Title: TG 62:10

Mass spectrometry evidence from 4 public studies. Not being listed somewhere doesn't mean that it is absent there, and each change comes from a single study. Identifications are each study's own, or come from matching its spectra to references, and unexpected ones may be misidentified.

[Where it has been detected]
  esophageal squamous cell carcinoma cells (Homo sapiens)	1 study
  monocyte-derived macrophages (Homo sapiens with Mycobacterium tuberculosis)	1 study
  heart (Mus musculus)	1 study
  ocean water column (microbial community)	1 study